# o-Tyrosine

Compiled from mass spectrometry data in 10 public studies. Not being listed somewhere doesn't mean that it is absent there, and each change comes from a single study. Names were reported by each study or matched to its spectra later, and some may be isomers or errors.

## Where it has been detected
- feces (Felis catus): 1 study
- urine (Homo sapiens): 1 study
- colostrum (Homo sapiens): 1 study
- skin (Homo sapiens): 1 study
- glioblastoma xenograft (Homo sapiens with Mus musculus): 1 study
- cecal contents (Mus musculus): 1 study
- skeletal muscle (Mus musculus): 1 study
- placenta (Mus musculus): 1 study
- striatum (Mus musculus): 1 study
- feces (Mus musculus): 1 study
- heart (Sus scrofa): 1 study

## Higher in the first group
- feces of pet cats | alimentary small cell lymphoma vs healthy | 2.9× (n=11)

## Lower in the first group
- skin biopsies from the lower leg of older human adults | acute wound edge day 1 vs unwounded skin | 1.5× (n=13)